== Asn-Met ==

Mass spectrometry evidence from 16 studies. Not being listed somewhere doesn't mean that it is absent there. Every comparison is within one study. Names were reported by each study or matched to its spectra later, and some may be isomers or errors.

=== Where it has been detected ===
cecal contents (Mus musculus) | 2 studies
intestinal contents (Acrossocheilus fasciatus) | 1 study
fruiting body (Auricularia heimuer) | 1 study
intestine (Ctenopharyngodon idella) | 1 study
diabetic foot ulcer (Homo sapiens with Staphylococcus aureus) | 1 study
AGS cells (Homo sapiens) | 1 study
feces (Homo sapiens) | 1 study
blood serum (Mus musculus) | 1 study
feces (Mus musculus) | 1 study
gut contents (Mus musculus) | 1 study
colon contents (Mus musculus) | 1 study
longissimus dorsi muscle (Ovis aries) | 1 study
intestinal contents (Siniperca chuatsi) | 1 study

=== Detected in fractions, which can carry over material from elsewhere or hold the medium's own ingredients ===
cell suspension culture, soluble fraction (Arabidopsis thaliana) | 1 study
cultured cells, culture medium (Bacillus sp. HC-1) | 1 study
cultured cells, culture medium (Gordonia sp. HAEJ-1) | 1 study
cultured cells, culture medium (Lacticaseibacillus rhamnosus) | 1 study
cultured cells, culture medium (Leucobacter sp. HA-1 with Bacillus sp. HC-1) | 1 study
cultured cells, culture medium (Leucobacter sp. HA-1 with Gordonia sp. HAEJ-1) | 1 study

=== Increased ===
conditioned MRS medium of Lacticaseibacillus rhamnosus M2b cultures | uric acid (6400 µmol/L, 48 h) vs MRS medium alone | 1.9× (n=6)